== Cyclo(Pro-Pro) ==

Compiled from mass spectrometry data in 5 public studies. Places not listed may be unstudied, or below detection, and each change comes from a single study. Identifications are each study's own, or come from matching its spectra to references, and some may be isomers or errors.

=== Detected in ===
rumen fluid (Bos taurus)  1 study
cecal contents (Gallus gallus)  1 study
intestinal contents (Micropterus salmoides)  1 study

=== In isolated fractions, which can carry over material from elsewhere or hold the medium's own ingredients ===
cultured cells, culture medium (Enterococcus faecium)  1 study
cultured cells, culture medium (Lacticaseibacillus rhamnosus)  1 study